== TG 18:2_18:2_22:0 ==

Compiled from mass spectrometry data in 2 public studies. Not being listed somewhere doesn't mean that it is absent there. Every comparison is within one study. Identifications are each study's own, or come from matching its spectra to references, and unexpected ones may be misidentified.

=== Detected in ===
seed (Coffea arabica) | 1 study
colon contents (Mus musculus) | 1 study
colon contents (Mus musculus with Trichinella spiralis) | 1 study